## PC 16:0_22:4

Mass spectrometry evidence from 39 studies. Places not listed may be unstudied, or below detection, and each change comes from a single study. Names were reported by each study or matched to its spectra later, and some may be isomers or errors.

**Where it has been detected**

blood serum (Homo sapiens) [5 studies]
blood plasma (Homo sapiens) [2 studies]
liver (Mus musculus) [2 studies]
blood serum (Rattus norvegicus) [2 studies]
skin (Anas platyrhynchos) [1 study]
CHO-K1 cells (Cricetulus griseus) [1 study]
HCT116 cells (Homo sapiens) [1 study]
NCI-H2452 cells (Homo sapiens) [1 study]
colorectal tumor (Homo sapiens) [1 study]
breast cancer xenograft (Homo sapiens with Mus musculus) [1 study]
breast cancer xenograft (Homo sapiens with Mus musculus with Gallus gallus) [1 study]
786-O xenograft tumor (Homo sapiens with Mus musculus) [1 study]
SH-SY5Y cells (Homo sapiens) [1 study]
blood plasma (Homo sapiens with Trypanosoma brucei) [1 study]
uterine fluid (Homo sapiens) [1 study]
cerebral cortex (Homo sapiens) [1 study]
breast cancer cell lines (Homo sapiens) [1 study]
gastrocnemius muscle (Mus musculus) [1 study]
striatum (Mus musculus) [1 study]
medial prefrontal cortex (Mus musculus) [1 study]
skin wound (Mus musculus) [1 study]
skin (Mus musculus) [1 study]
colon (Mus musculus) [1 study]
MC3T3-E1 cells (Mus musculus) [1 study]
subcutaneous adipose tissue (Mus musculus) [1 study]
heart (Mus musculus) [1 study]
brain (Mus musculus) [1 study]
retina (Mus musculus) [1 study]
trigeminal nucleus caudalis (Rattus norvegicus) [1 study]
cardiomyocytes (Rattus norvegicus) [1 study]
blood plasma (Rattus norvegicus) [1 study]
backfat (Sus scrofa) [1 study]

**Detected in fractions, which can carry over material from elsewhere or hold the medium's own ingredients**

brain, synaptic vesicles (Mus musculus) [1 study]

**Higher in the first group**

blood plasma of adult humans; steroid-induced ONFH stage I/II vs healthy controls: 2.1-fold (n=10)
blood plasma of adult humans; steroid-induced ONFH stage III/IV vs healthy controls: 1.8-fold (n=19)
blood plasma of adult humans; traumatic ONFH stage I/II vs healthy controls: 1.7-fold (n=13)
blood plasma of adult humans; traumatic ONFH stage III/IV vs healthy controls: 1.6-fold (n=32)

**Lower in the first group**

biofilm-infected diabetic skin wound tissue of C57BL/6J mice; Rhein hydrogel vs vehicle: 1.9-fold (n=3)